== Serum metabolites of doxorubicin-treated female rats, positive-ion LC-MS ==

Female Sprague-Dawley rats were given intraperitoneal doxorubicin, a chemotherapeutic known for dose-dependent cardiotoxicity, weekly for five weeks. They drank water containing 0.9% sodium chloride for six weeks, as the control arm of a sodium butyrate supplementation study. Their serum was analysed by untargeted reversed-phase LC-MS in positive ion mode.

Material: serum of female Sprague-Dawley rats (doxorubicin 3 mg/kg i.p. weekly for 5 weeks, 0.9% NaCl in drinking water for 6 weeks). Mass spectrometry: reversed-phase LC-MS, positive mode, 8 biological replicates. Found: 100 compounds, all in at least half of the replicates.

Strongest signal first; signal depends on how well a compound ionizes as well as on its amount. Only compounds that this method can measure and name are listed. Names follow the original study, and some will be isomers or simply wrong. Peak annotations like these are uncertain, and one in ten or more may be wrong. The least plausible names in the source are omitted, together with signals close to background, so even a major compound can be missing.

LPC 16:0; LPC 18:0; LPC 20:4; LPC 18:2; PC 18:0_20:4; LPC 22:6; PC 16:0_22:6; PC 16:0_20:4; PC 16:0_18:1; PC 18:0_22:6; LPC 22:5; PC 18:0_18:2; PC 18:0_22:5; LPC 17:0; PC 18:2_18:2; PC 16:0_18:2; PC 18:0_18:1; PC 16:0_22:5; LPC 20:3; PC 18:1_18:1; CAR 2:0; PC 18:1_20:4; PC 16:0_20:3.
Valine; LPC 18:3; Phenylalanine; Tryptophan; Choline; LPE 16:0; PC 18:1_22:6; LPC 15:0; LPE 18:0; Cholesterol; LPC 14:0; Creatinine; LPC 22:4; PC 18:0_20:3; Proline; LPC O-18:1; LPC 20:5; PC 16:0_16:1; Creatine; Pyroglutamic acid; LPC 20:2; LPC 20:1; LPE 20:4.
PC 16:0_16:0; LPE 22:6; S1P; Carnitine; Trimethylamine N-oxide; Tyrosine; CAR 18:1; CAR 16:0; PE 18:0_20:4; CAR 4:0; Arginine; CAR 3:0; Pantothenic acid; SM 34:1;O2; Ile-Pro; LPE 18:2; Methionine; Gly-Pro; PC 16:0_18:3; Nicotinamide; CAR 5:0; Stachydrine; LPC O-18:0.
1-Methylhistidine; Lysine; CAR 14:0; CAR 14:1; PC P-38:4; SM 34:2;O2; Ala-Pro; CAR 18:2; SM 36:1;O2; SM 41:1;O2; PC P-36:4; CAR 12:0; Corticosterone; CAR 5:0;OH; Pyridoxal; CAR 10:0; PE 18:0_22:6; Hippuric acid; 4-Pyridoxic acid; SM 32:1;O2; CAR 6:0; CAR 10:1; CAR 8:0.
1-Methyladenosine; Serotonin; Daidzein; Kynurenine; Kynurenic acid; Adenosine; Indole-3-acetic acid; 5'-Methylthioadenosine.

Choline-containing lipids dominate the list, with lysophosphatidylcholines such as LPC 16:0 and LPC 18:0 leading, followed by diacyl phosphatidylcholines. Acetylcarnitine and a series of longer acylcarnitines, along with amino acids, creatine, creatinine and trimethylamine N-oxide, are also detected. Diet-derived compounds such as stachydrine and daidzein likely come from the chow.